## Ile-Lys

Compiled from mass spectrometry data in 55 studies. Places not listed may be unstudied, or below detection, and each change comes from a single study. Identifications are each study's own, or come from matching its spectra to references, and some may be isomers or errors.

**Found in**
feces (Homo sapiens) | 7 studies
feces (Mus musculus) | 5 studies
saliva (Homo sapiens) | 3 studies
colon contents (Mus musculus) | 3 studies
cecal contents (Mus musculus) | 3 studies
blood serum (Mus musculus) | 2 studies
intestinal contents (Acrossocheilus fasciatus) | 1 study
salivary gland (Aedes aegypti) | 1 study
cultured cells (Alexandrium pacificum) | 1 study
hindgut (Apis mellifera) | 1 study
fruiting body (Auricularia heimuer) | 1 study
hindgut (Cyprinus carpio) | 1 study
hindgut (Cyprinus carpio with Aeromonas hydrophila) | 1 study
intestinal contents (Cyprinus carpio) | 1 study
cecal contents (Gallus gallus) | 1 study
liver (Gallus gallus) | 1 study
tuber (Gastrodia elata with Heyndrickxia coagulans) | 1 study
diabetic foot ulcer (Homo sapiens with Staphylococcus aureus) | 1 study
colon (Homo sapiens) | 1 study
skin fibroblasts (Homo sapiens) | 1 study
intestinal contents (Micropterus salmoides) | 1 study
cecal contents (Mus musculus with Clostridioides difficile) | 1 study
heart left ventricle (Mus musculus) | 1 study
feces (Mus musculus with Limosilactobacillus fermentum) | 1 study
colon (Mus musculus) | 1 study
feces (Ovis aries) | 1 study
cultured cells (Pseudomonas aeruginosa) | 1 study
esophagus (Rattus norvegicus) | 1 study
cultured cells (Salmonella enterica) | 1 study
midgut (Sesamia inferens) | 1 study
intestinal contents (Siniperca chuatsi) | 1 study
cultured cells (Staphylococcus aureus) | 1 study
cultured cells (Streptomyces virginiae) | 1 study
oocytes (Sus scrofa) | 1 study
mycelium (Verticillium dahliae) | 1 study

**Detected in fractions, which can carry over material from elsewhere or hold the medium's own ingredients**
cultured cells, culture medium (Akkermansia muciniphila) | 1 study
cell suspension culture, soluble fraction (Arabidopsis thaliana) | 1 study
cultured cells, culture medium (Enterococcus faecium) | 1 study
cultured cells, culture medium (Lacticaseibacillus rhamnosus) | 1 study
cultured cells, culture medium (Saccharomyces cerevisiae) | 1 study

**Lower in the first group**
human stool; post-cholecystectomy diarrhea vs healthy: 2.5-fold (n=17)